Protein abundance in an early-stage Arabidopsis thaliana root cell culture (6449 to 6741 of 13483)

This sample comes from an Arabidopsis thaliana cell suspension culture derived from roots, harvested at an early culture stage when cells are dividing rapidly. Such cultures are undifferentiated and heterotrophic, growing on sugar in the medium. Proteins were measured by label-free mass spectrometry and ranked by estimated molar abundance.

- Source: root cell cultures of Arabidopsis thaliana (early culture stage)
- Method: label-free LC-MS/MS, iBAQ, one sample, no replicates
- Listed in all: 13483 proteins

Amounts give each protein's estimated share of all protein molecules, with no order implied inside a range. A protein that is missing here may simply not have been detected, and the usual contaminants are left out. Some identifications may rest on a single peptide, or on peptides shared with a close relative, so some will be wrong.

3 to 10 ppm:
- AAP5 (Amino acid permease 5)
- ABCB20 (ABC transporter B family member 20)
- ABCF5 (ABC transporter F family member 5)
- ABCI10 (ABC transporter I family member 10)
- ADF4 (Actin-depolymerizing factor 4)
- AFC3 (Serine/threonine-protein kinase AFC3)
- AIG2LC (AIG2-like protein C)
- ALMT1 (Aluminum-activated malate transporter 1)
- AMT2 (Ammonium transporter 2)
- AP1M1 (AP-1 complex subunit mu-1)
- APSR1 (Protein ALTERED PHOSPHATE STARVATION RESPONSE 1)
- ARAD1 (Probable arabinosyltransferase ARAD1)
- ARPC2A (Actin-related protein 2/3 complex subunit 2A)
- AS2 (Protein ASYMMETRIC LEAVES 2)
- At1g01350 (Zinc finger CCCH domain-containing protein 1)
- At1g01930 (Uncharacterized protein At1g01930)
- At1g02470 (Polyketide cyclase/dehydrase and lipid transport superfamily protein)
- At1g02770 (UPF0725 protein At1g02770)
- AT1G03830
- At1g04420 (Aldo/keto reducatase family protein)
- At1g04985 ((thale cress) hypothetical protein)
- At1g05860 (KAT8 regulatory NSL complex subunit 2)
- At1g07080 (At1g07080/F10K1_15)
- At1g08210 (Eukaryotic aspartyl protease family protein)
- At1g13820 (Alpha/beta-Hydrolases superfamily protein)
- At1g16810 ((thale cress) hypothetical protein)
- At1g20300 (Pentatricopeptide repeat-containing protein At1g20300, mitochondrial)
- At1g21480 (Exostosin family protein)
- At1g21660 (AT1G21660 protein)
- At1g23950 (UPF0725 protein At1g23950)
- At1g27470 (Transducin family protein / WD-40 repeat family protein)
- At1g30660 (Primase homolog protein)
- At1g34200 (At1g34200/F23M19.12)
- At1g35660 (Erythroid differentiation factor-like protein)
- AT1G36390
- At1g47570 (Uncharacterized protein At1g47570)
- At1g50620 (PHD-type domain-containing protein)
- At1g51720 (glutamate dehydrogenase (NADP(+)))
- At1g54790 (GDSL esterase/lipase At1g54790)
- At1g55040 (Uncharacterized protein At1g55040)
- At1g61255 (Uncharacterized protein)
- At1g64110 (AT1G64110 protein)
- At1g65000 (At1g65000)
- At1g66520 (Methionyl-tRNA formyltransferase, mitochondrial)
- AT1G67580
- AT1G70480
- At1g72740 (Telomere repeat-binding factor 5)
- At1g74530 (At1g74530)
- At1g74640 (Alpha/beta-Hydrolases superfamily protein)
- At1g77525 (Uncharacterized protein)
- At1g79640 (Protein kinase superfamily protein)
- AT2G01710
- At2g02660 (F-box associated ubiquitination effector family protein)
- At2g03780 (At2g03780)
- At2g04940 (Phospholipid scramblase)
- At2g17670 (Pentatricopeptide repeat-containing protein At2g17670)
- At2g19780 (Cell wall hydroxyproline-rich glycoprotein)
- At2g21070 (U6 small nuclear RNA (adenine-(43)-N(6))-methyltransferase)
- At2g25760 (non-specific serine/threonine protein kinase)
- At2g26470 (Uncharacterized protein At2g26470)
- At2g30320 (Putative tRNA pseudouridine synthase)
- At2g35330 (Uncharacterized protein At2g35330)
- AT2G38160
- At2g38600 (HAD superfamily, subfamily IIIB acid phosphatase)
- At2g43235 (Phosphoribosylformylglycinamidine synthase)
- At2g43945 (Cysteine sulfinate desulfinase/cysteine desulfurase and related enzymes)
- At2g45460 (SMAD/FHA domain-containing protein)
- At3g02700 (At3g02700)
- At3g03040 (F-box protein At3g03040)
- At3g04960 (Trichohyalin, putative (DUF3444))
- At3g05155 (Sugar transporter ERD6-like 9)
- At3g10030 (UMP kinase)
- At3g10210 ((thale cress) hypothetical protein)
- At3g11620 (Alpha/beta-Hydrolases superfamily protein)
- AT3G11950
- At3g13510 ((thale cress) hypothetical protein)
- At3g13980 (Protein BIG GRAIN 1-like A)
- At3g18430 (Calcineurin b subunit (Protein phosphatase 2b regulatory subunit)-like protein)
- At3g19650 (At3g19650)
- At3g19895 (PUB 62/63 C-terminal domain-containing protein)
- At3g20430 (Phosphorylated adapter RNA export protein)
- At3g20890 (RNA-binding (RRM/RBD/RNP motifs) family protein)
- At3g25430 (Poly(A)-specific ribonuclease PARN-like)
- At3g26380 (Alpha-galactosidase)
- At3g27050 (AT3g27050/MOJ10_14)
- At3g27340 (Myb domain protein)
- AT3G42850
- At3g45090 (P-loop NTPase domain-containing protein LPA1 homolog 2)
- At3g45620 (Transducin/WD40 repeat-like superfamily protein)
- At3g45630 (Uncharacterized protein)
- At3g51250 (Senescence/dehydration-associated protein At3g51250)
- At3g51470 (Probable protein phosphatase 2C 47)
- At3g52905 (Polynucleotidyl transferase, ribonuclease H-like superfamily protein)
- At3g55960 ((thale cress) hypothetical protein)
- At3g58760 (Integrin-linked protein kinase family)
- AT3G60850
- At3g60980 (Pentatricopeptide repeat-containing protein At3g60980, mitochondrial)
- At3g62970 (Zinc finger (C3HC4-type RING finger) family protein)
- At4g01860 (At4g01860)
- At4g02110 (BRCT domain-containing protein At4g02110)
- At4g12090 (Protein cornichon homolog 5)
- At4g12770 (Auxilin-related protein 2)
- At4g12870 (Gamma interferon responsive lysosomal thiol (GILT) reductase family protein)
- At4g12940 (At4g12940)
- At4g14360 (Probable methyltransferase PMT3)
- At4g15010 (AT4G15010 protein)
- AT4G16200
- At4g16800 (Probable enoyl-CoA hydratase 2, mitochondrial)
- AT4G17140
- At4g17370 (Oxidoreductase family protein)
- At4g20930 (Probable 3-hydroxyisobutyrate dehydrogenase, mitochondrial)
- At4g22740 (Glycine-rich protein)
- At4g27720 (Molybdate-anion transporter)
- At4g28100 (Uncharacterized GPI-anchored protein At4g28100)
- At4g30100 (P-loop containing nucleoside triphosphate hydrolases superfamily protein)
- At4g30500 (Uncharacterized protein AT4g30500)
- At4g30620 (Nucleoid-associated protein At4g30620, chloroplastic)
- At4g33100 (Uncharacterized protein At4g33100)
- At4g34480 (Glucan endo-1,3-beta-glucosidase 7)
- AT4G36600
- At4g36945 (PI-PLC X domain-containing protein At5g67130)
- At4g39630 (Uncharacterized protein AT4g39630)
- At5g02480 (AT5g02480/T22P11_70)
- At5g05570 (V-SNARE coiled-coil homology domain-containing protein)
- At5g06220 (Uncharacterized protein At5g06220)
- At5g08010 (Uncharacterized protein F13G24.210)
- At5g09450 (Pentatricopeptide repeat-containing protein At5g09450, mitochondrial)
- At5g10080 (Aspartic proteinase-like protein 1)
- At5g10190 (Major facilitator superfamily protein)
- At5g11330 (FAD-binding domain-containing protein)
- At5g13260 (Coiled-coil domain-containing protein SCD2)
- At5g16210 (AT5g16210/T21H19_130)
- At5g18180 (H/ACA ribonucleoprotein complex subunit 1-like protein 2)
- At5g18500 (Probable receptor-like protein kinase At5g18500)
- At5g19230 (Uncharacterized GPI-anchored protein At5g19230)
- AT5G22820
- At5g24450 (Transcription factor IIIC, subunit 5)
- At5g27670 (Probable histone H2A.5)
- At5g35400 (tRNA pseudouridine synthase)
- At5g37190 (COP1-interacting protein 4)
- At5g39940 (FAD/NAD(P)-binding oxidoreductase family protein)
- At5g46850 (Phosphatidylinositol-glycan biosynthesis class X-like protein)
- At5g47830 (At5g47830)
- At5g48220 (indole-3-glycerol-phosphate synthase)
- At5g48970 (Mitochondrial thiamine diphosphate carrier 2)
- At5g53900 (Transcription factor MYC/MYB N-terminal domain-containing protein)
- At5g53940 (Protein yippee-like At5g53940)
- At5g58020 ((thale cress) hypothetical protein)
- AT5G62710
- At5g63700 (Uncharacterized protein)
- At5g65840 (Thioredoxin superfamily protein)
- At5g65960 (Uncharacterized protein)
- At5g66150 (Probable alpha-mannosidase At5g66150)
- At5g67290 (Uncharacterized protein At5g67290)
- ATI1 (ATG8-interacting protein 1)
- AtMg01090 (Uncharacterized mitochondrial protein AtMg01090)
- ATOBGM (Probable GTP-binding protein OBGM, mitochondrial)
- BAGP1 (BAG-associated GRAM protein 1)
- BEN1 (Protein BRI1-5 ENHANCED 1)
- BGLU16 (Beta-glucosidase 16)
- BIN4 (DNA-binding protein BIN4)
- BRCA2A (Protein BREAST CANCER SUSCEPTIBILITY 2 homolog A)
- BRIZ1 (BRAP2 RING ZnF UBP domain-containing protein 1)
- BUB3.2 (Mitotic checkpoint protein BUB3.2)
- BZIP18 (bZIP transcription factor 18)
- CAN2 (Staphylococcal-like nuclease CAN2)
- CEL3 (Endoglucanase 9)
- CFIS1 (Pre-mRNA cleavage factor Im 25 kDa subunit 1)
- CFM3A (CRM-domain containing factor CFM3A, chloroplastic/mitochondrial)
- CHLD (Magnesium-chelatase subunit ChlD, chloroplastic)
- CID8 (Polyadenylate-binding protein-interacting protein 8)
- COBL1 (COBRA-like protein 1)
- CRK29 (Cysteine-rich receptor-like protein kinase 29)
- CS26 (S-sulfo-L-cysteine synthase (O-acetyl-L-serine-dependent), chloroplastic)
- CTF18
- CXE18 (Probable carboxylesterase 18)
- CYP71B13 (Cytochrome P450 71B13)
- D2HGDH (D-2-hydroxyglutarate dehydrogenase, mitochondrial)
- D6PKL1 (Serine/threonine-protein kinase D6PKL1)
- DALL4 (Phospholipase A1-Igamma1, chloroplastic)
- DDR4 (DDT domain-containing protein DDR4)
- DHFS (Dihydrofolate synthetase)
- DOF3.7 (Dof zinc finger protein DOF3.7)
- DPE1 (4-alpha-glucanotransferase DPE1, chloroplastic/amyloplastic)
- EMB86 (Alanine--tRNA ligase, chloroplastic/mitochondrial)
- ENAP1 (Trihelix transcription factor ENAP1)
- ENDO1 (Endonuclease 1)
- EZA1 (Histone-lysine N-methyltransferase EZA1)
- FAS2 (Chromatin assembly factor 1 subunit FAS2)
- FHA2 (FHA domain-containing protein FHA2)
- FLN1 (Fructokinase-like 1, chloroplastic)
- FRS5 (Protein FAR1-RELATED SEQUENCE 5)
- FTRA1 (Ferredoxin-thioredoxin reductase subunit A1, chloroplastic)
- GALT31A (Beta-1,6-galactosyltransferase GALT31A)
- GCP4 (Gamma-tubulin complex component 4)
- GFL (109 kDa U5 small nuclear ribonucleoprotein component GFL)
- GGB (Geranylgeranyl transferase type-1 subunit beta)
- GLB3 (Two-on-two hemoglobin-3)
- GOS11 (Golgi SNAP receptor complex member 1-1)
- GPX5 (Probable glutathione peroxidase 5)
- GSTU10 (Glutathione S-transferase U10)
- GT7 (Putative glycosyltransferase 7)
- HIPP33 (Heavy metal-associated isoprenylated plant protein 33)
- HSFA1D (Heat stress transcription factor A-1d)
- HVA22H (HVA22-like protein h)
- ICU11 (2-oxoglutarate and iron-dependent oxygenase domain-containing protein ICU11)
- ISPE (4-diphosphocytidyl-2-C-methyl-D-erythritol kinase, chloroplastic)
- KAI2 (Probable esterase KAI2)
- KCS1 (3-ketoacyl-CoA synthase 1)
- KEA2 (K(+) efflux antiporter 2, chloroplastic)
- KIN12E (Kinesin-like protein KIN-12E)
- KIN12F (Kinesin-like protein KIN-12F)
- LAP3 (Leucine aminopeptidase 3, chloroplastic)
- LDL3 (Lysine-specific histone demethylase 1 homolog 3)
- LOL2 (Protein LOL2)
- LSM1B (Sm-like protein LSM1B)
- LYM3 (LysM domain-containing GPI-anchored protein 3)
- MAIL1 (Protein MAIN-LIKE 1)
- MAP70.3 (Microtubule-associated protein 70-3)
- MBD9 (Methyl-CpG-binding domain-containing protein 9)
- MED23 (Mediator of RNA polymerase II transcription subunit 23)
- MED30 (Mediator of RNA polymerase II transcription subunit 30)
- MEE12 (TATA box-binding protein-associated factor RNA polymerase I subunit B)
- MEE40 (Pentatricopeptide repeat-containing protein At3g53700, chloroplastic)
- MFDR (NADPH:adrenodoxin oxidoreductase, mitochondrial)
- ML5 (Protein MEI2-like 5)
- MOC1 (Holliday junction resolvase MOC1, chloroplastic)
- MORF4 (Multiple organellar RNA editing factor 4, mitochondrial)
- MSH7 (DNA mismatch repair protein MSH7)
- MTP11 (Metal tolerance protein 11)
- MYB73 (Transcription factor MYB73)
- NCS6 (Cytoplasmic tRNA 2-thiolation protein 1)
- NET1C (Protein NETWORKED 1C)
- NIFU2 (NifU-like protein 2, chloroplastic)
- NPF5.15 (Protein NRT1/ PTR FAMILY 5.15)
- NUDT25 (Nudix hydrolase 25)
- PAB3 (Polyadenylate-binding protein 3)
- PAH2 (Phosphatidate phosphatase PAH2)
- PAP5 (Probable plastid-lipid-associated protein 5, chloroplastic)
- PAT07 (Probable protein S-acyltransferase 7)
- PBL21 (Probable serine/threonine-protein kinase PBL21)
- PBL36 (Serine/threonine-protein kinase PBL36)
- PDP2 (PWWP domain-containing protein 2)
- PDV2 (Plastid division protein PDV2)
- PEX6 (Peroxisomal ATPase PEX6)
- PFP-BETA2 (Pyrophosphate--fructose 6-phosphate 1-phosphotransferase subunit beta 2)
- PHYD (Phytochrome D)
- PIRL1 (Plant intracellular Ras-group-related LRR protein 1)
- PKP4 (Plastidial pyruvate kinase 4, chloroplastic)
- POP4 (Ribonuclease MRP protein subunit POP4)
- POT3 (Potassium transporter 3)
- PROT2 (Proline transporter 2)
- PRT6 (E3 ubiquitin-protein ligase PRT6)
- PTST (Protein PTST homolog 3, chloroplastic)
- PUB3 (U-box domain-containing protein 3)
- QUA2 (Probable pectin methyltransferase QUA2)
- RBOHD (Respiratory burst oxidase homolog protein D)
- RPL12A (Large ribosomal subunit protein uL11z)
- RPL17 (Large ribosomal subunit protein bL17c)
- rpl32 (Large ribosomal subunit protein bL32c)
- SAP9 (Zinc finger A20 and AN1 domain-containing stress-associated protein 9)
- SBT1.6 (Subtilisin-like protease SBT1.6)
- SCC2 (Sister chromatid cohesion protein SCC2)
- SERK1 (Somatic embryogenesis receptor kinase 1)
- SINAT2 (E3 ubiquitin-protein ligase SINAT2)
- SK1 (Shikimate kinase 1, chloroplastic)
- SKIP22 (F-box protein SKIP22)
- SKIP30 (F-box/kelch-repeat protein SKIP30)
- SKM1 (Leucine-rich repeat receptor-like serine/threonine-protein kinase SKM1)
- sks3
- SNL6 (Paired amphipathic helix protein Sin3-like 6)
- SPH3 (S-protein homolog 3)
- SPX4 (SPX domain-containing protein 4)
- SRFR1 (Suppressor of RPS4-RLD 1)
- SRS5 (Protein SHI RELATED SEQUENCE 5)
- SS2 (Starch synthase 2, chloroplastic/amyloplastic)
- SUD1 (Probable E3 ubiquitin ligase SUD1)
- SUGTL4 (Sugar transporter ERD6-like 1)
- SUVH9 (Histone-lysine N-methyltransferase family member SUVH9)
- SWI3C (SWI/SNF complex subunit SWI3C)
- SYP21 (Syntaxin-21)
- TAD3 (tRNA-specific adenosine deaminase TAD3)
- TFB2 (General transcription and DNA repair factor IIH subunit TFB2)
- TIC (Protein TIME FOR COFFEE)
- TON1B (Protein TONNEAU 1b)
- TSC10A (3-dehydrosphinganine reductase TSC10A)
- UGT78D1 (Flavonol-3-O-rhamnosyltransferase)
- VAL1 (B3 domain-containing transcription repressor VAL1)
- WDL6 (Protein WVD2-like 6)
- WRKY32 (Probable WRKY transcription factor 32)
- WRKY4 (Probable WRKY transcription factor 4)
- XI-E (Myosin-11)
- XI-K (Myosin-17)